Metabolites detected in the jejunum of yak calves challenged with enterotoxigenic Escherichia coli

Yak calves (Bos grunniens) were challenged with enterotoxigenic Escherichia coli (ETEC), a common cause of watery diarrhoea in young calves that acts through enterotoxins on the small-intestinal epithelium. Jejunal samples were collected at the end of the trial, snap-frozen, extracted in methanol–water and surveyed by untargeted reverse-phase LC-MS/MS in positive and negative ion modes.

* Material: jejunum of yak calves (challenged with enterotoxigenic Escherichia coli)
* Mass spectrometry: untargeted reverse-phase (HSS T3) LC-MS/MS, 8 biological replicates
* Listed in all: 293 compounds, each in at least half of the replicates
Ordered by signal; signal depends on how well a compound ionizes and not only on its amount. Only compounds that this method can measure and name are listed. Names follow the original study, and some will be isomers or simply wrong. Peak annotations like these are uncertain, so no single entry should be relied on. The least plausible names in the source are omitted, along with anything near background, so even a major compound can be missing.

rank	molecule
1	Hypoxanthine
2	Nicotinamide
3	Phenylalanine
4	Lactic acid
5	Oleic acid
6	Choline
7	Betaine
8	Taurocholic acid
9	Glycodeoxycholic acid
10	Palmitic acid
11	Indolelactic acid
12	Cytosine
13	FA 20:4
14	Glutamic acid
15	Arginine
16	Glutathione
17	Citric acid
18	Phosphate
19	AMP
20	Docosahexaenoic acid
21	Tryptophan
22	CAR 18:0
23	Taurine
24	Uric acid
25	CAR 4:0
26	CAR 18:1
27	Methionine
28	2-Oxoadipic acid
29	LPC 18:2
30	Pantothenic acid
31	Cholic acid
32	LPC 16:1
33	Carnitine
34	FA 16:1
35	LPC 18:1
36	p-Cresol sulfate
37	Histamine
38	Inosine
39	Glycerophosphocholine
40	FA 22:5
41	Phosphocholine
42	Aspartic acid
43	GMP
44	Alanine
45	Hippuric acid
46	Creatinine
47	CAR 2:0
48	Malic acid
49	CAR 16:0
50	Stearic acid
51	MG 18:0
52	Pyroglutamic acid
53	LPC 20:4
54	Taurochenodeoxycholic acid
55	Kynurenine
56	Guanosine
57	Tyrosine
58	Thymidine
59	CAR 3:0
60	Guanine
61	Adenosine
62	1-Methylnicotinamide
63	Uridine
64	CAR 5:0
65	Creatine
66	PC 16:0_18:2
67	Histidine
68	Myristic acid
69	CAR 6:0
70	3-Hydroxy-3-methylglutaric acid
71	LPC 14:0
72	Glucosamine
73	Glutathione disulfide
74	Cytidine
75	UDP-N-acetylgalactosamine
76	Fumaric acid
77	Deoxycarnitine
78	Xanthosine
79	PC 18:2_18:2
80	NAD+
81	CAR 16:1
82	CAR 18:2
83	Pyruvic acid
84	Phenylacetylglycine
85	Azelaic acid
86	UMP
87	Leu-Pro
88	5'-Methylthioadenosine
89	UDP-galactose
90	CAR 8:0
91	CAR 14:0
92	Phosphoethanolamine
93	3-Hydroxyisovaleric acid
94	ADP
95	MG 18:1
96	MG 16:0
97	2-Deoxyribose 5-phosphate
98	5-Hydroxyindoleacetic acid
99	7-Ketodeoxycholic acid
100	LPE 18:1
101	Pseudouridine
102	LPC 18:3
103	Serotonin
104	Serine
105	UDP-glucose
106	Nicotinic acid
107	alpha-Linolenic acid
108	Gly-Pro
109	2'-Deoxyinosine
110	gamma-Glu-Leu
111	Glycine
112	FAD
113	Fructose 1,6-bisphosphate
114	Ureidopropionic acid
115	Phytosphingosine
116	12-Ketolithocholic acid
117	LPE 18:2
118	Isovalerylglycine
119	Proline
120	Fructose 6-phosphate
121	S-Adenosylmethionine
122	Pyridoxamine
123	UDP
124	Ribose
125	Glycocholic acid
126	Ornithine
127	LPC 20:3
128	LPE 16:0
129	N1-Methyl-2-pyridone-5-carboxamide
130	LPE 16:1
131	IMP
132	Taurolithocholic acid
133	2-Aminobutyric acid
134	2-Hydroxyglutaric acid
135	Acetoacetic acid
136	PC 18:0_18:2
137	NADH
138	Glycolithocholic acid
139	LPI 18:0
140	Gly-Leu
141	CAR 12:0
142	Taurodeoxycholic acid
143	Glutaric acid
144	CAR 10:0
145	Deoxycytidine
146	CDP-choline
147	MG 18:2
148	CAR 14:1
149	Ala-Ser
150	Glutamine
151	Methionine sulfoxide
152	Glu-Gln
153	12,13-DiHOME
154	SM 18:1;O2/16:0
155	Sphinganine
156	Phosphoserine
157	4-Hydroxybenzaldehyde
158	Cys-Ser
159	Indoxyl sulfate
160	Glucose 6-phosphate
161	Propionylglycine
162	Hydroxyphenyllactic acid
163	Suberic acid
164	LPI 20:4
165	PE 16:0_18:2
166	2-Hydroxybutyric acid
167	Ketoleucine
168	Glu-Pro
169	Pimelic acid
170	Phosphocreatine
171	PI 18:0_20:4
172	Glu-Met
173	Hydrocinnamic acid
174	Carnosine
175	Ser-Leu
176	2-Hydroxy-3-methylbutyric acid
177	gamma-Glu-Cys
178	14-Methylhexadecanoic acid
179	Trimethyllysine
180	Stachydrine
181	CMP
182	Glyceric acid
183	Glu-Tyr
184	Gly-Phe
185	Ile-Ala
186	Allantoin
187	3-Phosphoglyceric acid
188	Sebacic acid
189	FA 20:1
190	Citrulline
191	Ile-Asp
192	5-Hydroxytryptophan
193	Leu-Ala
194	Deoxycholic acid
195	2-Hydroxyisocaproic acid
196	FA 20:2
197	Glu-Val
198	Pyrophosphate
199	3-Methylhistidine
200	Ribose 5-phosphate
201	2-Oxoglutaric acid
202	N-Glycolylneuraminic acid
203	Leu-Val
204	Indole-3-carboxaldehyde
205	2-Aminoadipic acid
206	Leu-Gly
207	N-Acetylgalactosamine
208	Gln-Trp
209	dGMP
210	Ile-Glu
211	Deoxyuridine
212	CDP-ethanolamine
213	S-Adenosylhomocysteine
214	DG 18:1_18:1
215	dAMP
216	Phe-Pro
217	Lysine
218	DG 16:0_18:1
219	Butyric acid
220	Lys-Gly
221	Glycerol 2-phosphate
222	5-Hydroxylysine
223	Phenylacetylglutamine
224	5-Methyluridine
225	2-Methylbutyric acid
226	NADP+
227	Ala-Phe
228	LPA 18:2
229	Rumenic acid
230	N2,N2-Dimethylguanosine
231	Glu-Ala
232	Nicotinamide riboside
233	Phe-Thr
234	Cytidine 3'-monophosphate
235	gamma-Glu-Glu
236	Leu-Leu
237	N-Acetylneuraminic acid
238	Trp-Pro
239	Glycerophosphoethanolamine
240	Ile-Phe
241	1-Methylinosine
242	Ala-Tyr
243	LPC 16:0
244	FMN
245	Gln-Leu
246	PA 18:0_18:2
247	DG 18:0_20:4
248	Glu-Phe
249	LPC 18:0
250	Riboflavin
251	Gly-Trp
252	PA 16:0_18:1
253	His-Phe
254	Phenyllactic acid
255	Oleoyl ethanolamide
256	LPA 18:1
257	dUMP
258	Ferulic acid
259	2-Hydroxycaproic acid
260	4-Pyridoxic acid
261	Anthranilic acid
262	Thr-Phe
263	Trp-Glu
264	Tyr-Phe
265	Spermidine
266	PE 18:1_18:1
267	GDP
268	NMN
269	Phenylacetic acid
270	Phe-Ala
271	Pro-Tyr
272	Tyr-Lys
273	Phe-Val
274	Tyr-Leu
275	Biliverdin
276	LPC 15:0
277	Trp-Asp
278	Cys-Trp
279	Indole-3-acetic acid
280	PS 18:0_18:1
281	Dihydroferulic acid
282	Tyr-Tyr
283	Thr-Trp
284	Cys-Phe
285	Leu-Trp
286	His-Trp
287	Gln-Arg
288	Val-Trp
289	Indole-3-propionic acid
290	Phe-Phe
291	Glu-Arg
292	5-Methyltetrahydrofolic acid
293	Daidzein

Taurine- and glycine-conjugated bile acids rank among the top entries, which likely reflects bile present in the lumen and mucosa. The purine hypoxanthine, nicotinamide, fatty acids and acylcarnitines are also prominent.